Lipids detected in human DLD-1 colorectal cancer cells by negative-mode reverse-phase LC-MS

DLD-1 colorectal cancer cells were analysed by untargeted reverse-phase lipidomics in negative ion mode, which mainly captures anionic and ethanolamine phospholipids. Samples included control cells, cells with USP35 knocked down, and USP35-knockdown cells re-expressing fatty acid synthase (FASN). USP35 is a deubiquitinase reported to stabilise FASN, and its loss was linked to a shift from de novo fatty acid synthesis toward uptake of polyunsaturated fatty acids and ferroptosis sensitivity.

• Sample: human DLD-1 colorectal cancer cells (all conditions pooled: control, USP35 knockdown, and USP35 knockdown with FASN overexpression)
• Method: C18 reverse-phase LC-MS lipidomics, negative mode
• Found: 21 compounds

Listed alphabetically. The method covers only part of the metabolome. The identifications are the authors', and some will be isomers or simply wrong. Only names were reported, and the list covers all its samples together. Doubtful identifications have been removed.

• LPE 20:3
• LPE 20:4
• LPE 22:4
• LPE 22:5
• LPE O-16:0
• LPE O-16:1
• LPE O-18:0
• LPI 16:0
• LPI 18:0
• LPI 18:1
• LPI 20:4
• PE 16:0_18:0
• PE 16:1_18:1
• PE 18:0_20:3
• PE 18:1_22:4
• PE O-16:0/16:0
• PE O-16:0/16:1
• PE O-16:0/18:0
• PE O-16:1/18:1
• PE O-18:0/22:4
• PG 16:1_18:1

A large part of this list is ether-linked ethanolamine lipids, both lysophospholipids (LPE O-) and two-chain alkyl-acyl forms (PE O-), alongside lysophosphatidylinositols. Several species carry polyunsaturated 20:3, 20:4, 22:4 or 22:5 chains. Names pool all three conditions.